PG 36:2

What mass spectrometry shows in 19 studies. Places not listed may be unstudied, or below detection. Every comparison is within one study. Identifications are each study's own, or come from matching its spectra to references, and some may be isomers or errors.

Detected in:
• liver (Mus musculus); 2 studies
• lung (Canis lupus familiaris); 1 study
• lung (Canis lupus familiaris with Toxocara canis); 1 study
• cultured cells (Chlorella sp.); 1 study
• foreskin fibroblasts (Homo sapiens); 1 study
• MDA-MB-468 cells (Homo sapiens); 1 study
• heart left ventricle (Homo sapiens); 1 study
• THP-1 macrophages (Homo sapiens); 1 study
• esophageal squamous cell carcinoma cells (Homo sapiens); 1 study
• gastrocnemius muscle (Mus musculus); 1 study
• colon contents (Mus musculus); 1 study
• C2C12 cells (Mus musculus); 1 study
• heart (Mus musculus); 1 study
• inner ear (Mus musculus); 1 study
• brown adipose tissue (Mus musculus); 1 study
• cerebral cortex (Mus musculus); 1 study
• cultured cells (Pseudomonas aeruginosa); 1 study
• cultured cells (Sulfitobacter sp.); 1 study
• ocean water column (microbial community); 1 study